## Combined loss of SpxB and LctO and the metabolome of Streptococcus pneumoniae D39

A Streptococcus pneumoniae D39 double mutant lacking both pyruvate oxidase (spxB) and lactate oxidase (lctO) was compared with the wild type in chemically defined medium. Together these two enzymes account for most of the hydrogen peroxide that pneumococcus produces, and they link lactate, pyruvate and acetyl phosphate in central carbon metabolism.

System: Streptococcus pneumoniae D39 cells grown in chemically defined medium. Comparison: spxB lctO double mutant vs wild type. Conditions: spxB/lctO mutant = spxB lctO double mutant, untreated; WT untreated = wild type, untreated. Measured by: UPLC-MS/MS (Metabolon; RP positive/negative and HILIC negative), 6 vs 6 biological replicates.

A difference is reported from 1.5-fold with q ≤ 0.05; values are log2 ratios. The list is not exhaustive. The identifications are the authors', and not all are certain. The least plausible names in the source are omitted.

Of 153 compounds tested, 37 were higher and 34 lower in “spxB/lctO mutant” than in “WT untreated”.

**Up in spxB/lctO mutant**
compound,log2 ratio,q
Glutathione,+9.0,0.0003
3-Methyl-2-oxobutanoic acid,+3.8,0.001
Phenylpyruvic acid,+3.7,0.002
2-Oxoglutaric acid,+3.7,0.002
Lactic acid,+3.7,0.001
Biotin,+2.9,0.0002
Pyruvic acid,+2.9,0.001
Orotic acid,+2.8,0.001
UDP-N-acetylgalactosamine,+2.8,0.01
UDP-N-acetylglucosamine,+2.7,0.006
Methionine,+2.5,0.003
N-Acetylglucosamine 1-phosphate,+2.4,0.005
Citrulline,+2.3,0.001
Riboflavin,+2.2,0.0003
Ribitol,+1.9,0.03
Phosphoenolpyruvic acid,+1.8,0.03
Pantothenic acid,+1.8,0.006
3-Phosphoglyceric acid,+1.8,0.03
UDP-glucose,+1.5,0.05
UDP-galactose,+1.3,0.04
Xanthosine 5'-monophosphate,+1.3,0.004
Glycerol 3-phosphate,+1.2,0.006
Aspartic acid,+1.1,0.004
Uracil,+1.1,0.003
Phosphoserine,+1.0,0.006
NAD+,+1.0,0.005
UDP,+0.9,0.005
Pyridoxal 5'-phosphate,+0.9,0.03
3-Hydroxydodecanoic acid,+0.9,0.004
5'-Methylthioadenosine,+0.8,0.02
Pyridoxamine 5'-phosphate,+0.8,0.005
Pyridoxal,+0.8,0.02
UMP,+0.8,0.05
Thymine,+0.7,0.03
Glyceric acid,+0.7,0.03

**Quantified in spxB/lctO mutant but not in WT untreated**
name,replicates detected
Coenzyme A,6/6
gamma-Glu-Cys,6/6

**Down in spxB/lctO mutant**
molecule,log2 ratio,q
6-Phosphogluconic acid,-6.8,0.0002
Glucose 6-phosphate,-5.8,0.005
Glucosamine 6-phosphate,-5.4,0.003
Hexose diphosphate,-4.9,0.001
Ala-Leu,-3.2,0.001
Mannose 1-phosphate,-2.9,0.03
Galactose 1-phosphate,-2.7,0.005
Dihydroxyacetone phosphate,-2.4,0.003
dADP,-2.3,0.05
dTMP,-2.0,0.05
Glutamine,-2.0,0.001
Deoxycytidine,-1.9,0.002
Cytidine,-1.7,0.002
Ornithine,-1.5,0.003
Arginine,-1.5,0.001
Glucose 1-phosphate,-1.5,0.04
"Adenosine 2',3'-cyclic phosphate",-1.4,0.005
Fumaric acid,-1.4,0.03
S-Adenosylmethionine,-1.3,0.02
Lysine,-1.3,0.001
Choline,-1.2,0.005
Spermidine,-1.2,0.003
3'-AMP,-1.1,0.01
Adenine,-1.0,0.02
myo-Inositol,-1.0,0.03
2-Hydroxy-3-methylbutyric acid,-0.9,0.02
3'-UMP,-0.9,0.03
2-Hydroxyisocaproic acid,-0.9,0.03
Serine,-0.9,0.004
"Cytidine 2',3'-cyclic phosphate",-0.9,0.02
dCMP,-0.8,0.02
Proline,-0.8,0.005

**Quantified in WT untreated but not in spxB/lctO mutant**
compound,replicates detected
IMP,6/6
Cystine,6/6

Reduced glutathione is raised several hundred-fold, and coenzyme A and gamma-glutamylcysteine were detected only in the mutant, pointing to a much less oxidizing interior. Keto acids, lactate and UDP-sugars rise, while 6-phosphogluconate, glucose 6-phosphate and glucosamine 6-phosphate fall more than 40-fold.